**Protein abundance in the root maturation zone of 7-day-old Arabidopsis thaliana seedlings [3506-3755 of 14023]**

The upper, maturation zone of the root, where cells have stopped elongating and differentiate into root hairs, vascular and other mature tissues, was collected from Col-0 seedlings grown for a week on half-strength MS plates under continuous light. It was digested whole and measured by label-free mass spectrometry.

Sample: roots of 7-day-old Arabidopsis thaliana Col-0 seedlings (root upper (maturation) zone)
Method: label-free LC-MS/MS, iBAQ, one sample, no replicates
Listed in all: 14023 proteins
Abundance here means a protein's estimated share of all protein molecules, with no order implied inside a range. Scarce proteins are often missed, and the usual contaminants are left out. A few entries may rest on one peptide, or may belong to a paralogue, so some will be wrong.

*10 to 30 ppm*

| Gene name | Accession | Description |
| --- | --- | --- |
| AAE17 | F4KBF3 | Probable acyl-activating enzyme 17, peroxisomal |
| AAO2 | Q7G192 | Indole-3-acetaldehyde oxidase |
| ABCB19 | Q9LJX0 | ABC transporter B family member 19 |
| ABCC14 | Q9LZJ5 | ABC transporter C family member 14 |
| ACA4 | O22218 | Calcium-transporting ATPase 4, plasma membrane-type |
| ACX3.2 | Q9LMI7 | Putative acyl-coenzyme A oxidase 3.2, peroxisomal |
| ADF10 | Q9LQ81 | Actin-depolymerizing factor 10 |
| AGD12 | Q9FVJ3 | ADP-ribosylation factor GTPase-activating protein AGD12 |
| AK2 | O23653 | Aspartokinase 2, chloroplastic |
| AMC1 | Q7XJE6 | Metacaspase-1 |
| AOC2 | Q9LS02 | Allene oxide cyclase 2, chloroplastic |
| APY1 | Q9SQG2 | Apyrase 1 |
| ARF6 | Q9ZTX8 | Auxin response factor 6 |
| ARO2 | AT5G66200 |  |
| ARPN | Q8LG89 | Basic blue protein |
| ASB1 | Q42565 | Anthranilate synthase beta subunit 1, chloroplastic |
| At1g06200 | AT1G06200 | Peptidase S24/S26A/S26B/S26C family protein |
| At1g08220 | AT1G08220 | AT1G08220-like protein |
| At1g14060 | AT1G14060 | (thale cress) hypothetical protein |
| At1g14450 | Q9M9R9 | NADH dehydrogenase [ubiquinone] 1 beta subcomplex subunit 3-B |
| At1g14620 | AT1G14620 | Large ribosomal subunit protein mL46 |
| At1g15470 | AT1G15470 | Serine-threonine kinase receptor-associated protein |
| At1g20760 | AT1G20760 | Uncharacterized protein At1g20760 |
| At1g21090 | AT1G21090 | (thale cress) hypothetical protein |
| At1g22180 | AT1G22180 | CRAL-TRIO domain-containing protein |
| At1g24267 | AT1G24267 | BZIP transcription factor, putative (DUF1664) |
| At1g27020 | AT1G27020 | 2-oxoadipate dioxygenase/decarboxylase |
| At1g27190 | O04567 | Probable inactive receptor kinase At1g27190 |
| At1g30130 | AT1G30130 | At1g30130 |
| At1g48930 | Q9M995 | Endoglucanase 5 |
| At1g51830 | AT1G51830 | non-specific serine/threonine protein kinase |
| At1g56145 | AT1G56145 | non-specific serine/threonine protein kinase |
| At1g63010 | Q2V4F9 | SPX domain-containing membrane protein At1g63010 |
| At1g63810 | AT1G63810 | Nucleolar protein |
| AT1G64370 | AT1G64370 |  |
| At1g66070 | AT1G66070 | Eukaryotic translation initiation factor 3 subunit J |
| At1g69340 | AT1G69340 | (thale cress) hypothetical protein |
| At1g77540 | Q9CAQ2 | Acetyltransferase At1g77540 |
| AT1G80620 | AT1G80620 |  |
| At2g12400 | AT2G12400 | Uncharacterized protein At2g12400 |
| At2g18050 | AT2G18050 | (thale cress) hypothetical protein |
| At2g18400 | AT2G18400 | Putative ribosomal protein L6 |
| At2g25800 | AT2G25800 | (thale cress) hypothetical protein |
| At2g27140 | AT2G27140 | At2g27140 |
| At2g28360 | AT2G28360 | SIT4 phosphatase-associated family protein |
| At2g28960 | C0LGL4 | Probable LRR receptor-like serine/threonine-protein kinase At2g28960 |
| At2g31740 | AT2G31740 | S-adenosyl-L-methionine-dependent methyltransferases superfamily protein |
| At2g32580 | AT2G32580 | Transmembrane protein, putative (DUF1068) |
| At2g37230 | Q9ZUU3 | Large ribosomal subunit protein mL102 (rPPR5) |
| AT2G40316 | AT2G40316 |  |
| At2g44370 | AT2G44370 | At2g44370 |
| At2g47540 | AT2G47540 | Pollen Ole e 1 allergen and extensin family protein |
| AT3G01740 | AT3G01740 |  |
| At3g03070 | Q9M9M6 | NADH dehydrogenase [ubiquinone] iron-sulfur protein 6, mitochondrial |
| At3g04830 | AT3G04830 | ER membrane protein complex subunit 2 |
| At3g07140 | AT3G07140 | GPI transamidase component Gpi16 subunit family protein |
| At3g07660 | AT3G07660 | Flocculation protein (DUF1296) |
| At3g07810 | AT3G07810 | Putative RNA-binding protein |
| At3g12370 | AT3G12370 | Large ribosomal subunit protein uL10c |
| At3g13560 | Q94CD8 | Glucan endo-1,3-beta-glucosidase 4 |
| At3g18940 | AT3G18940 | Uncharacterized protein At3g18940 |
| At3g19240 | AT3G19240 | Dem protein |
| At3g20920 | AT3G20920 | Translocation protein SEC62 |
| At3g45770 | Q8LCU7 | Enoyl-[acyl-carrier-protein] reductase, mitochondrial |
| At3g47560 | AT3G47560 | Alpha/beta-Hydrolases superfamily protein |
| AT3G49990 | AT3G49990 |  |
| AT3G51610 | AT3G51610 |  |
| AT3G54200 | AT3G54200 |  |
| At3g54760 | AT3G54760 | Dentin sialophosphoprotein-like protein |
| At3g62040 | AT3G62040 | Haloacid dehalogenase-like hydrolase (HAD) superfamily protein |
| AT3G62840 | AT3G62840 |  |
| At4g01290 | AT4G01290 | Uncharacterized protein At4g01290 |
| At4g01560 | AT4G01560 | MEE49 |
| At4g08320 | AT4G08320 | TPR8 |
| At4g12600 | AT4G12600 | Ribosomal protein L7Ae/L30e/S12e/Gadd45 family protein |
| AT4G14000 | AT4G14000 |  |
| At4g16233 | AT4G16233 | GDSL-like lipase/acylhydrolase superfamily protein |
| AT4G17420 | AT4G17420 |  |
| At4g18070 | AT4G18070 | AT4G18070 protein |
| At4g22300 | Q8GYK2 | Probable carboxylesterase SOBER1-like |
| At4g23470 | AT4G23470 | PLAC8 family protein |
| At4g26965 | AT4G26965 | NADH dehydrogenase [ubiquinone] 1 alpha subcomplex subunit 12 |
| At4g27120 | Q94C53 | DDRGK domain-containing protein 1 |
| At4g29360 | Q8VYE5 | Glucan endo-1,3-beta-glucosidase 12 |
| At4g33640 | Q8LBN7 | Costars family protein At4g33640 |
| At4g33740 | AT4G33740 | Myb-like protein X |
| At4g35850 | Q8VYR5 | Pentatricopeptide repeat-containing protein At4g35850, mitochondrial |
| At4g40050 | AT4G40050 | Signal transducer, putative (DUF3550/UPF0682) |
| At5g04885 | AT5G04885 | Uncharacterized protein At5g04885 |
| AT5G05480 | AT5G05480 |  |
| At5g07910 | AT5G07910 | Leucine-rich repeat (LRR) family protein |
| At5g08420 | AT5G08420 | KRR1 small subunit processome component |
| AT5G08450 | AT5G08450 |  |
| At5g14120 | AT5G14120 | (thale cress) hypothetical protein |
| At5g14680 | AT5G14680 | Adenine nucleotide alpha hydrolases-like superfamily protein |
| AT5G16280 | AT5G16280 |  |
| AT5G17440 | AT5G17440 |  |
| At5g19140 | AT5G19140 | (thale cress) hypothetical protein |
| At5g19300 | AT5G19300 | At5g19300 |
| At5g23390 | AT5G23390 | AT5g23390/T32G24_2 |
| At5g25340 | AT5G25340 | SNRNP25 ubiquitin-like domain-containing protein |
| At5g27760 | AT5G27760 | (thale cress) hypothetical protein |
| At5g45160 | Q9FKE9 | Protein ROOT HAIR DEFECTIVE 3 homolog 2 |
| AT5G46840 | AT5G46840 |  |
| AT5G46950 | AT5G46950 |  |
| AT5G54870 | AT5G54870 |  |
| At5g56900 | Q84WU9 | Zinc finger CCCH domain-containing protein 64 |
| At5g57700 | AT5G57700 | Sialidase domain-containing protein |
| At5g58110 | AT5G58110 | AT5g58110/k21l19_90 |
| At5g58640 | AT5G58640 | (thale cress) hypothetical protein |
| At5g59680 | Q9FN93 | Probable LRR receptor-like serine/threonine-protein kinase At5g59680 |
| At5g61240 | AT5G61240 | Cf-5 disease resistance protein-like |
| At5g64030 | Q8L7V3 | Probable methyltransferase PMT26 |
| AT5G64420 | AT5G64420 |  |
| ATG8G | Q9LZZ9 | Autophagy-related protein 8g |
| BAG1 | Q9LIB3 | BAG family molecular chaperone regulator 8, chloroplastic |
| BCHC2 | F4IG73 | BEACH domain-containing protein C2 |
| BHP | Q93Z30 | Serine/threonine-protein kinase 12 |
| BRIX1-2 | Q9C928 | Ribosome biogenesis protein BRX1 homolog 2 |
| BSK2 | Q9LS26 | Serine/threonine-protein kinase BSK2 |
| CALS4 | Q9LTG5 | Callose synthase 4 |
| CASP2 | Q9CAX3 | Casparian strip membrane protein 2 |
| CCR4-2 | Q9M2F8 | Carbon catabolite repressor protein 4 homolog 2 |
| CESA1 | O48946 | Cellulose synthase A catalytic subunit 1 [UDP-forming] |
| CID4 | Q94AM9 | Polyadenylate-binding protein-interacting protein 4 |
| CK1 | Q9M9H6 | Probable choline kinase 1 |
| CLASP | Q8RWY6 | CLIP-associated protein |
| CLPB3 | Q9LF37 | Chaperone protein ClpB3, chloroplastic |
| clpP1 | P56772 | Chloroplastic ATP-dependent Clp protease proteolytic subunit 1 |
| COG3 | F4HQ84 | Conserved oligomeric Golgi complex subunit 3 |
| COG5 | Q9C9V9 | Conserved oligomeric Golgi complex subunit 5 |
| CSP1 | O65639 | Cold shock protein 1 |
| CWINV6 | Q8W4S6 | Beta-fructofuranosidase, insoluble isoenzyme CWINV6 |
| CXE20 | Q9LVB8 | Carboxylesterase 20 |
| CYP19-2 | Q9SKQ0 | Peptidyl-prolyl cis-trans isomerase CYP19-2 |
| CYP75B1 | Q9SD85 | Flavonoid 3'-monooxygenase |
| CYP82C4 | Q9SZ46 | Xanthotoxin 5-hydroxylase CYP82C4 |
| DGAT2 | Q9ASU1 | Diacylglycerol O-acyltransferase 2 |
| DIR2 | Q9FIG7 | Dirigent protein 2 |
| EHD1 | Q94CF0 | EH domain-containing protein 1 |
| ERF1-3 | P35614 | Eukaryotic peptide chain release factor subunit 1-3 |
| ESP1 | AT1G73840 |  |
| EXLB1 | O23547 | Expansin-like B1 |
| FDH | Q570B4 | 3-ketoacyl-CoA synthase 10 |
| FKBP65 | Q9FJL3 | Peptidyl-prolyl cis-trans isomerase FKBP65 |
| FLA18 | Q93W32 | Fasciclin-like arabinogalactan protein 18 |
| FLZ6 | Q9SGZ8 | FCS-Like Zinc finger 6 |
| FOX3 | Q9FZC6 | Berberine bridge enzyme-like 5 |
| FTSH1 | Q39102 | ATP-dependent zinc metalloprotease FTSH 1, chloroplastic |
| FTSH2 | O80860 | ATP-dependent zinc metalloprotease FTSH 2, chloroplastic |
| GAT1 | Q9SEU7 | Thioredoxin M3, chloroplastic |
| GAUT7 | Q9ZVI7 | Probable galacturonosyltransferase 7 |
| GC5 | Q0WVL7 | Golgin candidate 5 |
| GIP1 | Q8VZS6 | GBF-interacting protein 1 |
| GMD1 | Q9SNY3 | GDP-mannose 4,6 dehydratase 1 |
| GOS12 | O22151 | Golgi SNAP receptor complex member 1-2 |
| GRP3S | Q9ZSJ6 | Glycine-rich protein 3 short isoform |
| GUX3 | Q8W4A7 | Putative UDP-glucuronate:xylan alpha-glucuronosyltransferase 3 |
| HEMB1 | Q9SFH9 | Delta-aminolevulinic acid dehydratase 1, chloroplastic |
| HIPP27 | Q67ZW1 | Heavy metal-associated isoprenylated plant protein 27 |
| HOS15 | Q9FN19 | WD40 repeat-containing protein HOS15 |
| HPD | P93836 | 4-hydroxyphenylpyruvate dioxygenase |
| HSP90-1 | P27323 | Heat shock protein 90-1 |
| ICP55 | F4HZG9 | Intermediate cleaving peptidase 55, mitochondrial |
| ILR1 | P54968 | IAA-amino acid hydrolase ILR1 |
| IMDH3 | Q9SA14 | 3-isopropylmalate dehydrogenase 3, chloroplastic |
| IOS1 | Q9C8I6 | LRR receptor-like serine/threonine-protein kinase IOS1 |
| IPK2a | Q9LY23 | Inositol polyphosphate multikinase alpha |
| JOX2 | Q9FFF6 | Jasmonate-induced oxygenase 2 |
| KDSA2 | Q6NQL4 | 2-dehydro-3-deoxyphosphooctonate aldolase 2 |
| KIN1 | P18612 | Stress-induced protein KIN1 |
| KIN14A | Q9LX99 | Kinesin-like protein KIN-14A |
| LCAT3 | Q93V61 | Phospholipase A(1) LCAT3 |
| LIP5 | Q9SZ15 | Protein HOMOLOG OF MAMMALIAN LYST-INTERACTING PROTEIN 5 |
| LOG8 | Q84MC2 | Cytokinin riboside 5'-monophosphate phosphoribohydrolase LOG8 |
| LPCAT1 | F4IDU4 | Lysophospholipid acyltransferase 1 |
| LPPG | Q6NLA5 | Lipid phosphate phosphatase gamma |
| LRR-RLK | C0LGN2 | Probable leucine-rich repeat receptor-like serine/threonine-protein kinase At3g14840 |
| LSM5 | Q9FKB0 | Sm-like protein LSM5 |
| MAA3 | B6SFA4 | Probable helicase MAGATAMA 3 |
| MBF1B | Q9LXT3 | Multiprotein-bridging factor 1b |
| MIK2 | Q8VZG8 | MDIS1-interacting receptor like kinase 2 |
| MNS1 | Q9C512 | Mannosyl-oligosaccharide 1,2-alpha-mannosidase MNS1 |
| MOR1 | Q94FN2 | Protein MOR1 |
| MSSP2 | Q8LPQ8 | Monosaccharide-sensing protein 2 |
| NDT2 | Q8RWA5 | Nicotinamide adenine dinucleotide transporter 2, mitochondrial |
| NFD5 | Q8LEZ4 | Small ribosomal subunit protein mS77 (rPPR2) |
| NHL10 | Q9SJ52 | NDR1/HIN1-like protein 10 |
| NHL6 | Q8LD98 | NDR1/HIN1-like protein 6 |
| NUDT15 | Q8GYB1 | Nudix hydrolase 15, mitochondrial |
| NUDT25 | Q9C6Z2 | Nudix hydrolase 25 |
| OEP37 | O80565 | Outer envelope pore protein 37, chloroplastic |
| OEP7 | Q9SVC4 | Outer envelope membrane protein 7 |
| OFUT15 | F4HYR4 | O-fucosyltransferase 15 |
| OTU1 | Q8LG98 | OVARIAN TUMOR DOMAIN-containing deubiquitinating enzyme 1 |
| P4H9 | Q8VZJ7 | Probable prolyl 4-hydroxylase 9 |
| PAD4 | Q9S745 | Lipase-like PAD4 |
| PAP15 | Q9SFU3 | Purple acid phosphatase 15 |
| PBL11 | P43293 | Probable serine/threonine-protein kinase PBL11 |
| PCMP-H66 | Q9ZQE5 | Pentatricopeptide repeat-containing protein At2g15690, mitochondrial |
| PER62 | Q9FKA4 | Peroxidase 62 |
| PER8 | Q9LNL0 | Peroxidase 8 |
| PEX11C | Q9LQ73 | Peroxisomal membrane protein 11C |
| PFK6 | Q9M076 | ATP-dependent 6-phosphofructokinase 6 |
| POSF21 | Q04088 | Probable transcription factor PosF21 |
| PP2AA3 | Q38951 | Serine/threonine-protein phosphatase 2A 65 kDa regulatory subunit A gamma isoform |
| PPOX1 | P55826 | Protoporphyrinogen oxidase 1, chloroplastic |
| PSRP2 | Q8VYM4 | Small ribosomal subunit protein cS22 |
| PUB42 | Q9CAA7 | Putative U-box domain-containing protein 42 |
| PUX2 | Q9ZU93 | Plant UBX domain-containing protein 2 |
| PVA21 | Q9LVU1 | Vesicle-associated protein 2-1 |
| PVA22 | B9DHD7 | Vesicle-associated protein 2-2 |
| RABA2A | O04486 | Ras-related protein RABA2a |
| RAD52-1 | Q9FVV7 | DNA repair RAD52-like protein 1, mitochondrial |
| RH29 | O49289 | Putative DEAD-box ATP-dependent RNA helicase 29 |
| RH40 | Q9SQV1 | DEAD-box ATP-dependent RNA helicase 40 |
| RPL27 | Q9FLN4 | Large ribosomal subunit protein bL27c |
| RPL31 | Q9FWS4 | Large ribosomal subunit protein bL31c |
| RPN13 | O48726 | 26S proteasome regulatory subunit RPN13 |
| rps3 | P56798 | Small ribosomal subunit protein uS3c |
| RTNLB5 | O82352 | Reticulon-like protein B5 |
| S40-1 | Q9C7N7 | Protein S40-1 |
| SAC9 | Q7XZU0 | Probable phosphoinositide phosphatase SAC9 |
| SCD1 | Q8RXA7 | DENN domain and WD repeat-containing protein SCD1 |
| SCPL25 | Q8L9Y0 | Serine carboxypeptidase-like 25 |
| SCPL35 | Q9LEY1 | Serine carboxypeptidase-like 35 |
| SEC23A | Q84WV4 | Protein transport protein SEC23 A |
| SERGT1 | Q8VYF9 | Peptidyl serine alpha-galactosyltransferase |
| SH3P3 | Q8L7W0 | SH3 domain-containing protein 3 |
| SKP1A | Q39255 | SKP1-like protein 1A |
| SMD3A | Q9S7E6 | Small nuclear ribonucleoprotein SmD3a |
| STP4 | Q39228 | Sugar transport protein 4 |
| TFCE | Q8GRL7 | Tubulin-folding cofactor E |
| TH2 | F4KFT7 | Bifunctional TH2 protein, mitochondrial |
| TIC22 | Q9SZB2 | Protein TIC 22, chloroplastic |
| TPS9 | Q9LRA7 | Probable alpha,alpha-trehalose-phosphate synthase [UDP-forming] 9 |
| TYW1 | Q8RXN5 | S-adenosyl-L-methionine-dependent tRNA 4-demethylwyosine synthase |
| UBC35 | Q94A97 | Ubiquitin-conjugating enzyme E2 35 |
| UBC6 | P42750 | Ubiquitin-conjugating enzyme E2 6 |
| UBP10 | Q9ZSB5 | Ubiquitin carboxyl-terminal hydrolase 10 |
| VPS41 | P93043 | Vacuolar protein sorting-associated protein 41 homolog |
| VPS53 | Q0WQF4 | Vacuolar protein sorting-associated protein 53 A |
| WAVH2 | Q0WQX9 | Probable E3 ubiquitin-protein ligase WAVH2 |
| WHY2 | Q8VYF7 | Single-stranded DNA-binding protein WHY2, mitochondrial |
| WHY3 | Q66GR6 | Single-stranded DNA-binding protein WHY3, chloroplastic |
| XPO1 | Q9SMV6 | Protein EXPORTIN 1A |
| XPT | Q9LF61 | Xylulose 5-phosphate/phosphate translocator, chloroplastic |
| XTH17 | O80803 | Probable xyloglucan endotransglucosylase/hydrolase protein 17 |
| XTH18 | Q9M0D2 | Probable xyloglucan endotransglucosylase/hydrolase protein 18 |
| ZFWD2 | Q9FNZ1 | Zinc finger CCCH domain-containing protein 63 |